== Positive-mode metabolites of dairy cow rumen fluid ==

Dairy cows in a feeding trial of a rumen additive known as M12 were sampled for rumen fluid through the mouth after the morning feed, and the fluid was analysed by reverse-phase liquid chromatography–mass spectrometry in positive ion mode. Samples from all diet groups are combined. Rumen contents are dominated by microbial fermentation of plant feed, so the metabolites mainly reflect microbial metabolism and feed breakdown.

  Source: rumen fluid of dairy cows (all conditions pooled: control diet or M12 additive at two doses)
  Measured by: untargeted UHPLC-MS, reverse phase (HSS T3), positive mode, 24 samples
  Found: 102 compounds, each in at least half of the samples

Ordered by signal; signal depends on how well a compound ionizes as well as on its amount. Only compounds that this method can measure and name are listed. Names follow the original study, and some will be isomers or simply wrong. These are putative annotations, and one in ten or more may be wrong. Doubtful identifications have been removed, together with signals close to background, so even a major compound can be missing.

LPC 18:1; LPE 18:1; LPC 16:0; LPE 16:0; LPE 18:2; Leucine; Pantothenic acid; Deoxyadenosine; Leu-Pro; Cyclo(Phe-Pro); Tyrosine.
Choline; Isoleucine; Val-Pro; NAE 14:0; 5-Aminovaleric acid betaine; Phenethylamine; Tyr-Ile; LPC 18:0; Tryptophan; LPC 18:3; Kynurenic acid.
Spermidine; FAD; Riboflavin; Methionine; Thymine; Isovalerylglycine; Phe-Val; Adenine; Uracil; N1-Acetylspermidine; Tryptamine.
Palmitoylethanolamide; Tyr-Pro; Ile-Ala; Thr-Phe; 7-Methylguanine; Pipecolic acid; Thiamine; 1-Methylguanosine; Glu-Leu; 1-Methyladenosine; CMP.
Lumichrome; Ile-Leu; Phe-Pro; Leu-Glu; Thr-Tyr; Phe-Ile; Gly-Phe; Ile-Glu; Ile-Gly; N6-Methyladenosine; N-Acetylcadaverine.
Val-Leu; Phe-Leu; Ile-Phe; Lysine; Gln-Ile; Cyclo(Leu-Pro); 5'-Methylthioadenosine; CAR 12:0; Deoxycytidine; Ile-Ile; Phe-Gly.
Nicotinamide; Leu-Phe; Leu-Ile; GABA; Leu-Asp; Ile-Asn; Ala-Pro; Glu-Val; Pyroglutamic acid; Elaidic acid; Kynurenine.
Glu-Tyr; N-Acetylputrescine; Hydrocinnamic acid; Citrulline; Daidzein; Gln-Leu; Ser-Leu; N2,N2-Dimethylguanosine; Val-Trp; Glu-Met; Ala-Glu.
Cadaverine; Creatinine; Spermine; Oxindole; Biotin; Indole-3-acetic acid; Lys-Val; Threonine; Creatine; Trp-Ala; Putrescine.
Agmatine; Histamine; Val-Phe.

Lysophosphatidylcholines and lysophosphatidylethanolamines top the list, followed by free amino acids such as leucine, tyrosine and isoleucine and many short peptides, consistent with active microbial protein degradation. Microbial amines and polyamines, including phenethylamine, tryptamine, spermidine, cadaverine and putrescine, are detected alongside flavins (riboflavin, FAD, lumichrome) and the soy isoflavone daidzein. Orally collected rumen fluid can include some saliva.